SM 18:1;O2/25:0

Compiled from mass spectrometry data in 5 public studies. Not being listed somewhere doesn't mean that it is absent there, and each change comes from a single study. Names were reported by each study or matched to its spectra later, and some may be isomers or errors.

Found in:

- blood plasma (Homo sapiens)	3 studies
- blood (Homo sapiens)	1 study
- blood serum (Homo sapiens)	1 study
- liver (Mus musculus)	1 study

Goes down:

- rheumatoid arthritis responding to TNF-alpha inhibitors vs healthy, in human blood plasma: 1.7× (n=10)